Title: Salivary gland metabolites of Aedes aegypti after aaNAT1 RNAi compared with control GUS dsRNA (negative-ion LC-MS)

Mosquitoes were injected with double-stranded RNA against aaNAT1, an arylalkylamine N-acetyltransferase that acetylates biogenic amines such as dopamine and serotonin. The control group was injected with dsRNA against GUS, a bacterial β-glucuronidase gene that mosquitoes lack, so injection itself is matched. Salivary glands were then dissected and profiled with a widely targeted LC-MS/MS method in negative ion mode.

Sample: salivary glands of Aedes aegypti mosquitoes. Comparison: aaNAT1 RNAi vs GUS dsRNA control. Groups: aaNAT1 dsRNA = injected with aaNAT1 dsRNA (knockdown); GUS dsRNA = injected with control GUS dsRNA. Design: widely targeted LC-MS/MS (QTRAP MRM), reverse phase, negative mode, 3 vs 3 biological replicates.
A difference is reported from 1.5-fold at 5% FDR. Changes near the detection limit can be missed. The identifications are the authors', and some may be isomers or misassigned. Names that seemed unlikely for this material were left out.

Of 86 compounds compared, 3 were higher and none lower in “aaNAT1 dsRNA” than in “GUS dsRNA”.

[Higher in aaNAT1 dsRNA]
Lactic acid | 3.8-fold, 3/3 agree
Ala-Ala | 3.1-fold, 3/3 agree
Uridine | 1.6-fold, 3/3 agree

Lactic acid, the dipeptide Ala-Ala and uridine are higher after aaNAT1 knockdown. None of these is an acetylated amine, so there is no direct link to the enzyme's known reactions. The knockdown's efficiency is not reported in the data.